**Polar metabolites in uninfected ICR mouse brain, positive-ion LC-MS**

Whole brains from uninfected ICR mice served as controls in a Coxsackievirus A6 infection study. The brains were rinsed in cold PBS and snap-frozen. Extracts were analysed by untargeted reverse-phase LC-MS in positive ion mode.

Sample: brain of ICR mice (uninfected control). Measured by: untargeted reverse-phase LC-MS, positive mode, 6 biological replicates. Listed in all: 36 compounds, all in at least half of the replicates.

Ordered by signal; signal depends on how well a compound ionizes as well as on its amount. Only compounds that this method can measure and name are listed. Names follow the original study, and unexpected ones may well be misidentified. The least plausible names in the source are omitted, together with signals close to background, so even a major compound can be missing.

* Hypoxanthine
* Nicotinamide
* Phosphocholine
* Glutamic acid
* Carnitine
* Glutamine
* GABA
* AMP
* Proline
* Tyrosine
* N-Acetylaspartic acid
* Adenosine
* Arginine
* CAR 16:0
* Creatinine
* 5'-Methylthioadenosine
* Glycerophosphocholine
* Methionine
* Xanthine
* Guanosine
* Valine
* Uracil
* GMP
* Acetylcholine
* Tryptophan
* N-Acetylaspartylglutamic acid
* Guanine
* Threonine
* Methionine sulfoxide
* UDP
* Asparagine
* 1-Methylhistamine
* ADMA
* 1-Methylnicotinamide
* Sphingosine
* CAR 4:0

Among the strongest signals are the neurotransmitter-related amino acids glutamate, glutamine and GABA, together with N-acetylaspartate, which is characteristic of neurons. Hypoxanthine ranks first, and high levels can partly reflect post-mortem ATP breakdown.